Leaf metabolite levels in field-grown tobacco from 20 to 40 days after topping at two sites, by GC-MS

Leaves of tobacco cultivar K326 were sampled every two days from 20 to 40 days after topping at two field sites in China, coded HM and LF. Topping removes the flower head and shifts the plant's resources toward leaf growth, maturation and alkaloid accumulation. Derivatized leaf extracts were profiled by gas chromatography–mass spectrometry.

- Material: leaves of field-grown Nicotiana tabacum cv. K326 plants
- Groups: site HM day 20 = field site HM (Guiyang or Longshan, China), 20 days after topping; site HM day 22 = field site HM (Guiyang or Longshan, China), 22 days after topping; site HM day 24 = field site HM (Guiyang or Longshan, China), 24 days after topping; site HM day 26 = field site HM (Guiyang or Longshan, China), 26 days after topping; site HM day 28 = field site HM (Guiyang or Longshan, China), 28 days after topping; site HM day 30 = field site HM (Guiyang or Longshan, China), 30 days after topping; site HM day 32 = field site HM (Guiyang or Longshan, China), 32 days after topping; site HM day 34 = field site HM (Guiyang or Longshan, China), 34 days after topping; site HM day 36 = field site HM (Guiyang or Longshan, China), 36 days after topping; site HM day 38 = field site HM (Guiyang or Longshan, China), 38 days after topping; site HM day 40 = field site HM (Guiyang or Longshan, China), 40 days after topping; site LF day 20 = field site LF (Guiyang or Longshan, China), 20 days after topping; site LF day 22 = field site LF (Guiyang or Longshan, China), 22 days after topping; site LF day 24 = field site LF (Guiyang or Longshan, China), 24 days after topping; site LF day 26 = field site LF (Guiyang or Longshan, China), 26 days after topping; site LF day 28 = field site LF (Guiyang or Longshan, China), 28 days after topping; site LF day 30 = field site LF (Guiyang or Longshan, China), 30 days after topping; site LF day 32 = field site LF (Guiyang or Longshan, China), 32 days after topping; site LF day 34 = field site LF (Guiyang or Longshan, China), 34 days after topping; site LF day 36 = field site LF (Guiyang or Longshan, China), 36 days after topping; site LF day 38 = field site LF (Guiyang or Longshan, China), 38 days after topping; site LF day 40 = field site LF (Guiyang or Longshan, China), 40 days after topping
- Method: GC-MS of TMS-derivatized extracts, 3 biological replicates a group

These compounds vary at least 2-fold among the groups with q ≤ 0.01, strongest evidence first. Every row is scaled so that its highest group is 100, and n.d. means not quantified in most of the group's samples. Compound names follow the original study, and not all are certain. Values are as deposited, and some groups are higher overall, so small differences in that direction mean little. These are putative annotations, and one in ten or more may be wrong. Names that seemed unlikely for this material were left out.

metabolite,site HM day 20,site HM day 22,site HM day 24,site HM day 26,site HM day 28,site HM day 30,site HM day 32,site HM day 34,site HM day 36,site HM day 38,site HM day 40,site LF day 20,site LF day 22,site LF day 24,site LF day 26,site LF day 28,site LF day 30,site LF day 32,site LF day 34,site LF day 36,site LF day 38,site LF day 40
Ferulic acid,60,69,81,70,59,20,25,24,19,23,24,63,53,62,57,80,68,100,95,91,78,74
Phytol,40,44,32,28,25,20,29,22,21,19,23,100,70,83,70,80,71,67,64,68,74,40
Tryptophan,26,37,23,14,25,17,11,13,22,20,16,36,38,100,92,78,57,72,46,55,47,42
Caffeic acid,82,77,91,87,87,46,47,42,38,47,48,28,37,41,44,52,70,67,76,83,90,100
Citric acid,83,96,80,58,49,96,82,100,97,65,74,27,30,25,20,23,26,24,28,25,24,17
Adenine,18,19,14,22,15,13,21,20,14,16,18,92,68,56,43,54,32,55,48,51,100,32
Shikimic acid,32,44,36,35,30,33,34,40,32,37,31,100,87,75,57,66,68,63,63,61,53,39
Proline,12,9,17,27,22,15,28,9,9,15,58,100,67,80,55,40,15,22,34,40,24,11
Glycine,22,25,25,31,19,23,32,21,15,20,30,63,54,100,58,72,47,72,85,50,88,50
Putrescine,25,45,36,30,27,39,29,27,27,26,39,100,81,76,50,52,72,67,90,69,47,34
Succinic acid,50,55,62,71,57,30,33,33,24,32,40,44,49,57,46,73,67,84,100,70,78,75
Alanine,38,37,46,55,42,38,44,36,30,37,33,100,88,77,70,65,50,68,78,62,57,43
Threonine,40,47,40,38,35,39,35,32,32,28,35,100,98,74,53,51,60,66,66,65,41,33
Glutamine,21,22,30,29,25,22,51,25,19,31,44,73,88,40,31,27,28,52,100,74,30,21
Glucose 6-phosphate,66,83,87,56,69,100,77,77,86,84,69,27,38,34,33,34,55,57,44,56,37,50
Serine,30,30,38,21,24,51,22,35,52,36,34,100,51,56,39,44,47,72,66,68,38,25
Fumaric acid,63,66,67,73,71,50,52,51,41,43,37,100,88,87,90,99,90,74,77,86,82,75
Galactose,30,55,45,31,48,35,29,48,52,50,50,58,51,66,92,82,67,75,80,100,85,87
Pyroglutamic acid,53,54,55,60,51,46,69,54,40,46,58,100,93,74,67,68,69,78,97,70,62,48
Leucine,57,61,62,55,65,48,40,51,50,51,44,99,94,96,86,77,100,94,53,72,69,53
Methionine,53,59,59,61,65,41,59,41,46,49,44,100,87,99,82,85,72,80,49,55,79,69
Arabinose,24,45,35,29,35,44,28,43,34,42,31,53,50,58,58,100,73,80,70,58,58,49
Quinic acid,100,88,88,97,87,81,86,87,77,70,68,72,71,70,66,62,66,53,46,44,51,41
Chlorogenic acid,100,78,87,93,77,86,83,77,76,89,77,46,52,51,46,54,61,63,54,54,65,68
Raffinose,100,89,73,63,78,75,61,66,74,71,69,45,40,56,53,62,74,70,65,74,93,92
Anatabine,72,89,85,84,83,56,74,48,47,54,60,50,39,51,57,67,65,62,73,63,84,100
Urea,47,34,41,34,37,42,31,38,34,35,43,39,50,55,47,66,73,100,66,65,87,84
Isocitric acid,100,77,79,70,64,87,96,87,72,79,74,48,43,49,41,56,31,58,46,53,68,65
alpha-Tocopherol,60,53,58,55,56,68,56,64,59,57,65,41,43,52,40,44,64,53,77,81,79,100
Glucose,32,56,60,57,79,60,52,61,63,47,49,45,47,45,78,85,59,55,54,57,64,100
Nornicotine,50,47,57,62,61,79,61,82,88,82,100,63,41,63,56,66,84,89,87,71,86,77
Lysine,62,79,68,74,70,45,44,68,59,54,55,74,78,77,100,99,87,89,85,91,80,88

At the LF site, many free amino acids and putrescine, including proline, threonine and alanine, peak at day 20 and decline toward day 40, while caffeic acid rises. Citric acid, isocitric acid, chlorogenic acid and glucose 6-phosphate stay higher at the HM site than at LF throughout the series. The two sites differ in climate, soil and possibly handling, so differences between them cannot be tied to a single factor.